Title: Serum metabolome of unstressed control C57BL/6J mice (1 to 224 of 672)

Serum was taken by cardiac puncture from adult male C57BL/6J mice kept without stress. They served as controls in a study of unpredictable chronic mild stress, a mouse model of depression, and of whether its effects pass to other mice through faecal microbiota transplantation. The serum was profiled by untargeted liquid chromatography–mass spectrometry against a library of authenticated standards.

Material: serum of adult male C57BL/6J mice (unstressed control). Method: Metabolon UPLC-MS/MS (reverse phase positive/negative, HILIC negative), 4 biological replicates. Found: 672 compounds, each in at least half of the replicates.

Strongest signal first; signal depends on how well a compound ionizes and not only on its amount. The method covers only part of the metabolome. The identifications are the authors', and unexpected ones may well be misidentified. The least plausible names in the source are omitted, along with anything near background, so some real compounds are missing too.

Rank	Name
1	Palmitic acid
2	Oleic acid or Vaccenic acid
3	Linoleic acid
4	Palmitoleic acid
5	Lactic acid
6	Creatine
7	Glutamine
8	PC 16:0_18:2
9	LPC 16:0
10	Stearic acid
11	CAR 2:0
12	Glucose
13	Valine
14	PC 18:0_18:2
15	Betaine
16	Arginine
17	PC 16:0_18:1
18	LPC 18:2
19	Phenylalanine
20	Proline
21	Carnitine
22	Leucine
23	Isoleucine
24	Urea
25	Myristic acid
26	Alanine
27	Lysine
28	PC 16:0_20:4
29	LPC 18:0
30	Methionine
31	Tryptophan
32	Lauric acid
33	PC 18:0_20:4
34	Taurine
35	FA 18:3
36	Choline
37	Citrulline
38	Arachidonic acid
39	Threonine
40	5-Aminovaleric acid betaine
41	Azelaic acid
42	PC 18:0_18:1
43	LPC 18:1
44	Glutamic acid
45	Ornithine
46	Glycerophosphocholine
47	LPC 20:4
48	Tyrosine
49	Cholesterol
50	PC 18:2_18:2
51	PI 18:0_20:4
52	Erythronic acid
53	Citric acid
54	Docosahexaenoic acid
55	2-Oxoglutaric acid
56	Asparagine
57	SM 18:1;O2/24:1 or SM 18:2;O2/24:0
58	Serine
59	FA 20:1
60	Threonic acid
61	Sulfate
62	SM 18:1;O2/22:0
63	Trigonelline
64	Heme
65	PC 16:1_18:2
66	Malic acid
67	Glycine
68	Serotonin
69	SM 34:1;O2
70	MG 18:2
71	12-HETE
72	Creatinine
73	trans-4-Hydroxyproline
74	PC 18:2_20:4
75	PC 18:1_18:2
76	Gulonic acid
77	Glyceric acid
78	MG 18:1
79	SM 18:1;O2/22:1 or SM 18:2;O2/22:0 or SM 16:1;O2/24:1
80	Cystine
81	Pipecolic acid
82	gamma-Glu-Gln
83	alpha-Tocopherol
84	FA 20:3
85	LPC 16:1
86	Capric acid
87	SM 18:1;O2/24:0
88	Allantoin
89	SM 42:3;O2
90	LPE 18:2
91	FA 14:1
92	Nonanoic acid
93	Pentadecanoic acid
94	EPA
95	Uric acid
96	FA 22:5
97	PI 18:0_18:2
98	PC 16:0_16:1
99	1,5-Anhydroglucitol
100	PI 16:0_20:4
101	PC 16:0_18:3
102	PC 18:1_18:1
103	LPE 20:4
104	Indole-3-propionic acid
105	DG 18:1_18:2
106	FA 17:1
107	Urocanic acid
108	PC 16:0_16:0
109	PE 18:0_18:2
110	N6,N6,N6-Trimethyllysine
111	SM 18:2;O2/16:0 or SM 18:1;O2/16:1
112	FA 20:2
113	ADMA or SDMA
114	Indoxyl sulfate
115	Fructose
116	Stachydrine
117	CAR 4:0
118	Dimethylglycine
119	Deoxycarnitine
120	PC 16:0_18:0
121	CAR 3:0
122	3-Ureidopropionic acid
123	PE 18:0_20:4
124	Methionine sulfoxide
125	Glycerol
126	Caprylic acid
127	Heptadecanoic acid
128	Undecanedioic acid
129	Pimelic acid
130	Glutaric acid
131	Nicotinamide
132	Hippuric acid
133	Anserine
134	LPC 18:3
135	Histidine
136	Arachidic acid
137	Adipic acid
138	FA 22:4
139	Mannose
140	Xanthine
141	DG 16:0_18:2
142	PI 16:0_18:2
143	13-HODE or 9-HODE
144	Orotic acid
145	MG 16:0
146	SM 18:1;O2/23:0
147	LPE 18:0
148	SM 41:2;O2
149	3-Hydroxybutyric acid
150	3-Methyl-2-oxovaleric acid
151	Pyroglutamic acid
152	Arabonic acid or Xylonic acid
153	Cytidine
154	Sebacic acid
155	Carnosine
156	3-Hydroxy-3-methylglutaric acid
157	Aspartic acid
158	LPE 18:1
159	myo-Inositol
160	Pyruvic acid
161	PC 18:2_18:3
162	DG 18:2_18:2
163	2-Aminobutyric acid
164	Acetylglycine
165	2-Hydroxybutyric acid or 2-Hydroxyisobutyric acid
166	PE 16:0_20:4
167	4-Guanidinobutanoic acid
168	Phenol sulfate
169	Trimethylamine N-oxide
170	Ketoleucine
171	13-Methylmyristic acid
172	Heptanoic acid
173	Galactonic acid
174	CAR 16:0
175	PE P-18:0/20:4
176	Uridine
177	Suberic acid
178	2-Keto-3-deoxygluconic acid
179	gamma-Glu-Gly
180	LPE 16:0
181	N-Acetylglutamine
182	15-Methylpalmitic acid
183	Mead acid
184	N-Acetylserine
185	gamma-Glu-Val
186	beta-Alanine
187	Ergothioneine
188	PI 18:1_20:4
189	Adenosine
190	Fumaric acid
191	CAR 18:1
192	Ribonic acid
193	Equol sulfate
194	gamma-Glu-Thr
195	Deoxycytidine
196	Nonadecanoic acid
197	Caproic acid
198	3-Hydroxyisobutyric acid
199	MG 16:1
200	FA 19:1
201	PE 16:0_18:2
202	Pantothenic acid
203	1-Methylhistamine
204	LPI 20:4
205	SM 38:1;O2
206	PE 18:0_18:1
207	Mannitol or Sorbitol
208	Nicotinamide N-oxide
209	CAR 18:2
210	Pro-Hyp
211	DG 18:1_18:1
212	PE 18:1_20:4
213	SM 33:1;O2
214	Glycerophosphoethanolamine
215	gamma-Glu-Tyr
216	Inosine
217	Undecanoic acid
218	PE P-18:0/18:2
219	Glucuronic acid
220	FA 22:1
221	CAR 14:1
222	S1P
223	SM 39:1;O2
224	cis-Urocanic acid

Free fatty acids lead the list, chiefly palmitic, oleic/vaccenic and linoleic acid, ahead of lactate, creatine, glutamine, lysophosphatidylcholines and phosphatidylcholines. Arachidonic acid and arachidonate-containing phospholipids are detected, which matters because the study links arachidonate precursors to endocannabinoid signalling. Heme ranks fairly high, which points to some haemolysis during blood collection.